Small molecules in cerebrospinal fluid of people with gambiense sleeping sickness (HILIC LC-MS, negative ion mode)

Cerebrospinal fluid was taken by lumbar puncture from patients with human African trypanosomiasis caused by Trypanosoma brucei gambiense. The patients were either at stage 1, with no parasites in the CSF and at most 5 white cells per microlitre, or at advanced stage 2, with parasites in the CSF or more than 20 white cells per microlitre; the two stages are combined here. After years of frozen storage, extracts were profiled by untargeted hydrophilic-interaction LC-MS in negative ion mode, with names assigned as putative annotations.

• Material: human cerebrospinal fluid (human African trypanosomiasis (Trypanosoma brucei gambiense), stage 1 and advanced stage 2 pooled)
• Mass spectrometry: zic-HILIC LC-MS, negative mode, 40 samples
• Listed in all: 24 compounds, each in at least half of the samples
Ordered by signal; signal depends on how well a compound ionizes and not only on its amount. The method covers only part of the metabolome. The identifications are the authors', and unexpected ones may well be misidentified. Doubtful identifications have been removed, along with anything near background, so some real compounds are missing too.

1. Glutamine
2. Uric acid
3. Pyroglutamic acid
4. Xanthine
5. Ketoleucine
6. Creatine
7. Pseudouridine
8. Taurine
9. Hypoxanthine
10. 3-Methyl-2-oxobutanoic acid
11. Acetylglycine
12. Arginine
13. Histidine
14. Threonine
15. N-Acetylalanine
16. N-Acetylaspartic acid
17. Serine
18. Asparagine
19. 2-Hydroxyisocaproic acid
20. Inosine
21. Alanine
22. Phenylalanine
23. Phenol sulfate
24. N-Acetylglutamine

Glutamine leads the list, followed by uric acid, the glutamine cyclization product pyroglutamic acid, and other purines. Because stage 1 and advanced stage 2 patients are combined, stage-specific features are diluted.